TG 58:12

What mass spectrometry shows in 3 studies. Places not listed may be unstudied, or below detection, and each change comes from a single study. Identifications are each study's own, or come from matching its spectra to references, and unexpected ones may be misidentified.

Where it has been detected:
* cultured cells (Emiliania huxleyi): 1 study
* blood plasma (Gadus morhua): 1 study
* ocean water column (microbial community): 1 study